# PA 16:0_18:3

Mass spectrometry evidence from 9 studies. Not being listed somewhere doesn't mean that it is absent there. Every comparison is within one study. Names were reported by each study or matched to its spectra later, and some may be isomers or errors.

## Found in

* root (Brassica rapa) [1 study]
* seed (Camellia weiningensis) [1 study]
* mycelium (Fusarium oxysporum) [1 study]
* mycelium (Glomerella cingulata) [1 study]
* seed (Medicago truncatula) [1 study]
* leaf (Nicotiana tabacum) [1 study]
* seedling (Oryza sativa) [1 study]
* callus (Rhododendron bailiense) [1 study]
* berry (Vitis vinifera) [1 study]